Imidazolelactic acid

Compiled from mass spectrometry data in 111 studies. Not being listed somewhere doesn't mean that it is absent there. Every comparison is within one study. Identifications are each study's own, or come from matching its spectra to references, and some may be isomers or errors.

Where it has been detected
  blood plasma (Homo sapiens)  17 studies
  feces (Homo sapiens)  12 studies
  blood serum (Homo sapiens)  9 studies
  urine (Homo sapiens)  7 studies
  blood serum (Mus musculus)  7 studies
  feces (Mus musculus)  6 studies
  cecal contents (Mus musculus)  4 studies
  liver (Mus musculus)  3 studies
  head (Drosophila melanogaster)  2 studies
  breast milk (Homo sapiens)  2 studies
  gastrocnemius muscle (Mus musculus)  2 studies
  blood plasma (Mus musculus)  2 studies
  quadriceps muscle (Mus musculus)  2 studies
  brain (Mus musculus)  2 studies
  grain (Oryza sativa)  2 studies
  leaf (Amaranthus caudatus)  1 study
  leaf (Amaranthus cruentus)  1 study
  seed (Amaranthus cruentus)  1 study
  leaf (Amaranthus hypochondriacus)  1 study
  seed (Amaranthus hypochondriacus)  1 study
  feces (Bos taurus)  1 study
  blood plasma (Capra hircus)  1 study
  rectal contents (Capra hircus)  1 study
  whole body (Drosophila melanogaster)  1 study
  feces (Felis catus)  1 study
  cecal contents (Gallus gallus)  1 study
  intestinal contents (Gallus gallus)  1 study
  HEK293 cells (Homo sapiens)  1 study
  colostrum (Homo sapiens)  1 study
  bronchial epithelial lining fluid (Homo sapiens)  1 study
  nasal lavage fluid (Homo sapiens)  1 study
  sputum (Homo sapiens)  1 study
  Ramos cells (Homo sapiens)  1 study
  PC-3M cells (Homo sapiens)  1 study
  skin (Homo sapiens)  1 study
  patient-derived xenograft tumor (Homo sapiens with Mus musculus)  1 study
  breast tumor (Homo sapiens)  1 study
  meconium (Homo sapiens)  1 study
  MCF-7 cells (Homo sapiens)  1 study
  glioblastoma xenograft (Homo sapiens with Mus musculus)  1 study
  pancreas (Homo sapiens)  1 study
  Panc 10.05 cells (Homo sapiens)  1 study
  ISE6 cells (Ixodes scapularis)  1 study
  ISE6 cells (Ixodes scapularis with Anaplasma phagocytophilum)  1 study
  ISE6 cells (Ixodes scapularis with Borrelia burgdorferi)  1 study
  ISE6 cells (Ixodes scapularis with Rickettsia buchneri)  1 study
  seed (Medicago truncatula)  1 study
  colon (Mus musculus)  1 study
  colon contents (Mus musculus)  1 study
  intestinal contents (Mus musculus)  1 study
  MSIE cells (Mus musculus)  1 study
  lung (Mus musculus)  1 study
  epididymal white adipose tissue (Mus musculus)  1 study
  skeletal muscle (Mus musculus)  1 study
  visceral white adipose tissue (Mus musculus)  1 study
  embryonic stem cells (Mus musculus)  1 study
  prostate (Mus musculus)  1 study
  placenta (Mus musculus)  1 study
  fetal serum (Mus musculus)  1 study
  cerebral cortex (Mus musculus)  1 study
  embryonic fibroblasts (Mus musculus)  1 study
  striatum (Mus musculus)  1 study
  heart (Mus musculus)  1 study
  feces (Panthera tigris altaica)  1 study
  cecal content (Rattus norvegicus)  1 study
  blood serum (Rattus norvegicus)  1 study
  cultured cells (Saccharomyces cerevisiae)  1 study
  blood serum (Sus scrofa)  1 study
  blood plasma (Sus scrofa)  1 study
  heart (Sus scrofa)  1 study
  leaf (Vitis vinifera)  1 study
  facial skin (microbial community with Mus musculus)  1 study
  supragingival dental plaque (microbial community with Homo sapiens)  1 study

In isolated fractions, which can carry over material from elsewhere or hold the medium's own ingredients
  cell suspension culture, soluble fraction (Arabidopsis thaliana)  1 study
  Ect1/E6E7 cells, culture medium (Homo sapiens with Lactobacillus crispatus)  1 study
  End1/E6E7 cells, culture medium (Homo sapiens with Lactobacillus crispatus)  1 study
  VK2/E6E7 cells, culture medium (Homo sapiens with Lactobacillus crispatus)  1 study
  cultured cells, culture medium (Klebsiella aerogenes)  1 study
  cultured cells, culture medium (Lactobacillus crispatus)  1 study
  cultured cells, culture medium (Morganella morganii)  1 study
  MSIE cells, culture medium (Mus musculus)  1 study
  cultured cells, culture medium (Proteus mirabilis)  1 study
  cultured cells, culture medium (Providencia stuartii)  1 study

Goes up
  blood serum of adults | anemia of chronic renal failure vs healthy controls | 2.8× (n=20)
  immortalized mouse embryonic fibroblasts (Pkm2 floxed, Cre-ER) | Pkm2 knockout (4-hydroxytamoxifen-induced Cre-ER) vs wild type | 2.4× (n=4)
  lenses of wild-type C57BL/6J mice | postnatal day 3 vs embryonic day 18 | 3.8× (n=4)
  lyophilized dairy products made from cow's milk | yogurt (fermented) vs non-fermented milk | quantified only in yogurt (n=5)
  human PC-3M prostate cancer cells | KMT9α siRNA knockdown vs control siRNA (72 h) | 4.8× (n=6)

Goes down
  cecal content of 7-week-old female C57BL/6 mice | Envigo (hyperparasitemia-susceptible) vs Jackson (resistant) vendor mice | 1.9× (n=6)
  feces of female C57BL/6J mice | antibiotic treatment vs untreated | 6.5× (n=8)
  hearts of 15-week-old male FVB mice | ERRα knockout vs wild type | 1.5× (n=8)
  leaves of 2-month-old greenhouse-grown Amaranthus caudatus plants | cultivar Emerald Tassels vs Coral Fountain | 1.8× (n=3)
  liver of adult male C57BL/6J mice | high-fat diet vs standard diet, NQO1 transgenic | 1.9× (n=5)
  liver of C57BL/6 mice | high-fat high-sucrose diet vs low-fat low-sucrose diet | 1.9× (n=8)
  skin biopsies from the lower leg of older human adults | acute wound edge day 1 vs unwounded skin | 1.6× (n=13)
  human urine | chronic kidney disease vs healthy | 1.8× (n=9)
  bodies (thorax and abdomen) of adult male Drosophila melanogaster (w1118CS) | high sugar diet (7 days) vs control diet, both fasted | 2.1× (n=5)
  bodies (thorax and abdomen) of adult male Drosophila melanogaster (w1118CS) | high sugar diet (7 days) vs control diet, both refed with glucose | 3.7× (n=5)